# Metabolites of untreated mouse RAW264.7 macrophage cells (positive-ion LC-MS)

RAW264.7 cells are a mouse macrophage line that turns into multinucleated osteoclasts when stimulated with RANKL, making them a standard model of the cells that resorb bone. Here unstimulated cells grown in serum-containing DMEM were extracted with cold methanol–water and profiled by untargeted reverse-phase LC-MS in positive-ion mode. They represent the precursor state before osteoclast differentiation.

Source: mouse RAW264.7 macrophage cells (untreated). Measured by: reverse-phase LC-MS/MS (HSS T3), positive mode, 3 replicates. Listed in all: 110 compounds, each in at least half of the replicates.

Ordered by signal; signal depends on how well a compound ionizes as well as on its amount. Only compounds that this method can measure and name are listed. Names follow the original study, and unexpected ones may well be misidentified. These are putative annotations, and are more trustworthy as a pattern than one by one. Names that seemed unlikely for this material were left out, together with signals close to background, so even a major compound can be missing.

rank,metabolite
1,1-Methylnicotinamide
2,Nicotinamide
3,Betaine
4,Glutathione
5,Choline
6,Aconitic acid
7,PC 16:0_18:2
8,Pantothenic acid
9,Tyrosine
10,Proline
11,Tryptophan
12,LPC 16:1
13,Methionine
14,GMP
15,Citric acid
16,5'-Methylthioadenosine
17,Threonine
18,Guanidoacetic acid
19,LPC 14:0
20,Arginine
21,Glutamic acid
22,PC 14:0_18:1
23,Glycerophosphocholine
24,Isoleucine
25,PC 18:1_18:2
26,SM 18:1;O2/16:0
27,Pyridoxine
28,LPE 18:1
29,Phosphocholine
30,CAR 5:0
31,Lysine
32,CAR 18:2
33,CAR 14:0
34,Gly-Phe
35,CAR 16:0
36,Pyruvic acid
37,LPE 16:0
38,Spermidine
39,Sphinganine
40,PC 18:0_18:2
41,CAR 2:0
42,Pyridoxal
43,Carnitine
44,Phenylalanine
45,Glutamine
46,PC 14:0_18:0
47,Phosphoethanolamine
48,Cytidine
49,LPC O-16:0
50,CAR 3:0
51,Serine
52,Uracil
53,PC 18:0_20:4
54,Adenosine
55,Dimethylarginine
56,S-Adenosylhomocysteine
57,Dihydroorotic acid
58,NADP+
59,N-Acetylglucosamine
60,Creatine
61,UMP
62,MG 18:1
63,PC 16:0_16:0
64,Gly-Leu
65,IMP
66,PC 18:0_18:0
67,Guanosine
68,LPC 20:4
69,ADP
70,PC O-16:0_22:6
71,Leu-Gly
72,Methionine sulfoxide
73,Glutathione disulfide
74,LPC 20:3
75,Leu-Ala
76,Histidine
77,CAR 18:0
78,Taurine
79,PE 16:0_18:2
80,LPI 20:4
81,2-Phosphoglyceric acid
82,PC O-16:0_20:4
83,GDP
84,Pro-Gly
85,Leu-Tyr
86,LPC 22:6
87,FAD
88,Phe-Thr
89,LPC O-18:1
90,Creatinine
91,UDP-N-acetylgalactosamine
92,Riboflavin
93,PE 16:0_18:1
94,"Fructose 1,6-bisphosphate"
95,PC 16:0_18:1
96,N-Acetylputrescine
97,LPE 16:1
98,SM 18:1;O2/18:1
99,LPC 16:0
100,CMP
101,PC 16:0_22:6
102,PC 18:0_22:6
103,Leu-Ile
104,Xanthine
105,S-Adenosylmethionine
106,MG 18:0
107,Glucose 6-phosphate
108,Hypoxanthine
109,PC 14:0_16:0
110,MG 16:0

Nicotinamide and its methylated product 1-methylnicotinamide top the list, with betaine, choline and glutathione close behind. Nicotinamide and choline are also ingredients of the culture medium. Many phosphatidylcholines, lysophosphatidylcholines and acylcarnitines appear, as expected in positive mode, but response differs widely between compound classes, so ranks across classes are only approximate.